1-Methylguanosine

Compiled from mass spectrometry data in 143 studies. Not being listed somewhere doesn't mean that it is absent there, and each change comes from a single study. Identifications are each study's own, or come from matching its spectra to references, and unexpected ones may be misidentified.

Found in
liver (Mus musculus)  12 studies
feces (Mus musculus)  11 studies
blood plasma (Homo sapiens)  9 studies
urine (Homo sapiens)  8 studies
blood serum (Mus musculus)  8 studies
blood (Homo sapiens)  5 studies
blood serum (Bos taurus)  3 studies
blood serum (Homo sapiens)  3 studies
brain (Mus musculus)  3 studies
cecal contents (Mus musculus)  3 studies
blood plasma (Mus musculus)  3 studies
cultured cells (Schizosaccharomyces pombe)  3 studies
cecal contents (Gallus gallus)  2 studies
blood serum (Gallus gallus)  2 studies
breast milk (Homo sapiens)  2 studies
red blood cells (Homo sapiens)  2 studies
colon contents (Mus musculus)  2 studies
blood serum (Ovis aries)  2 studies
liver (Rattus norvegicus)  2 studies
hindgut (Apis mellifera)  1 study
polyp (Aurelia coerulea)  1 study
polyp (Aurelia coerulea with Bacillus paramycoides)  1 study
coelomic fluid (Azumapecten farreri)  1 study
hemolymph (Bombus terrestris)  1 study
whole organism (Bombyx mori)  1 study
liver (Bos grunniens)  1 study
rumen fluid (Bos grunniens)  1 study
rectal contents (Bos taurus)  1 study
rumen fluid (Bos taurus)  1 study
jejunal contents (Bos taurus)  1 study
blood serum (Capra hircus)  1 study
antler tip mesenchyme (Cervus nippon)  1 study
hindgut (Cyprinus carpio)  1 study
hindgut (Cyprinus carpio with Aeromonas hydrophila)  1 study
intestinal contents (Cyprinus carpio)  1 study
lung (Gallus gallus)  1 study
lung (Gallus gallus with Avian orthoavulavirus 1)  1 study
blood plasma (Gallus gallus)  1 study
cecum (Gallus gallus)  1 study
jejunal contents (Gallus gallus)  1 study
liver (Gallus gallus)  1 study
subcutaneous adipose tissue (Gallus gallus domesticus)  1 study
mycelium (Glomerella cingulata)  1 study
colorectal tumor (Homo sapiens)  1 study
nasal lavage fluid (Homo sapiens)  1 study
HCT116 cells (Homo sapiens)  1 study
colostrum (Homo sapiens)  1 study
HK-2 cells (Homo sapiens)  1 study
HEK293 cells (Homo sapiens)  1 study
diabetic foot ulcer (Homo sapiens with Staphylococcus aureus)  1 study
THLE-2 cells (Homo sapiens)  1 study
kidney (Homo sapiens)  1 study
gastric cancer cell lines (Homo sapiens)  1 study
corneal epithelial cells (Homo sapiens)  1 study
corneal epithelial cells (Homo sapiens with Panax notoginseng)  1 study
meconium (Homo sapiens)  1 study
feces (Homo sapiens)  1 study
semen (Homo sapiens)  1 study
H9 embryonic stem cells (Homo sapiens)  1 study
regulatory T cells (Homo sapiens)  1 study
colorectum (Homo sapiens)  1 study
synovial fluid (Homo sapiens)  1 study
cultured cells (Komagataella phaffii)  1 study
anterior insular cortex (Macaca fascicularis)  1 study
parietal cortex (Macaca fascicularis)  1 study
primary visual cortex (Macaca fascicularis)  1 study
hemolymph (Macrobrachium rosenbergii)  1 study
chondrocytes (Mus musculus)  1 study
skin (Mus musculus)  1 study
blood (Mus musculus)  1 study
testis (Mus musculus)  1 study
placenta (Mus musculus)  1 study
B16 cells (Mus musculus)  1 study
feces (Mus musculus with Rhizopus microsporus)  1 study
hepatocellular carcinoma (Mus musculus)  1 study
tumor-associated macrophages (Mus musculus)  1 study
4T1 tumor (Mus musculus)  1 study
KPC cells (Mus musculus)  1 study
feces (Mus musculus with Saccharomyces boulardii)  1 study
intestine (Mus musculus)  1 study
intestinal contents (Mus musculus)  1 study
gastrocnemius muscle (Mus musculus)  1 study
colorectal tumor (Mus musculus)  1 study
heart (Mus musculus)  1 study
bone marrow monocytes (Mus musculus)  1 study
blood plasma (Oryctolagus cuniculus)  1 study
longissimus dorsi muscle (Ovis aries)  1 study
colon (Rattus norvegicus)  1 study
blood serum (Rattus norvegicus)  1 study
hippocampus (Rattus norvegicus)  1 study
intestine (Seriola dumerili)  1 study
intestinal contents (Siniperca chuatsi)  1 study
cervix (Sus scrofa)  1 study
ileum (Sus scrofa)  1 study
anther (Triticum aestivum with Fusarium graminearum)  1 study
forest soil (microbial community)  1 study
rhizosphere soil (microbial community with Glycine max)  1 study

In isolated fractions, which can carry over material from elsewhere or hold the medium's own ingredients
urine, extracellular vesicles (Homo sapiens)  1 study
HCE-T cells, culture medium (Homo sapiens)  1 study
red blood cells, erythrocytes (Homo sapiens)  1 study
cultured cells, culture medium (Streptomyces sp. HU2014)  1 study

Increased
DFMO vs untreated, in mouse B16 melanoma cells: 6.8-fold (n=7)
hepatocellular carcinoma vs healthy donors, in human blood plasma: 1.9-fold (n=35)
hepatocellular carcinoma vs benign hepatic lesions, in human blood plasma: 1.8-fold (n=68)
antibiotic treatment vs untreated, in feces of female C57BL/6J mice: 120-fold (n=8)
PRODH knockdown vs scrambled shRNA, naive state (RSeT), in human H9 embryonic stem cells: 1.7-fold (n=6)

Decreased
ccRCC tumour vs adjacent normal kidney, in surgically resected human kidney tissue from clear cell renal cell carcinoma patients: 4-fold (n=11)
high-dose etomidate vs control, in right hepatic lobe of mice: 1.6-fold (n=5)
co-culture with Bacillus SG15 vs seawater, 32 days, in polyps of the moon jellyfish Aurelia coerulea: 2.4-fold (n=6)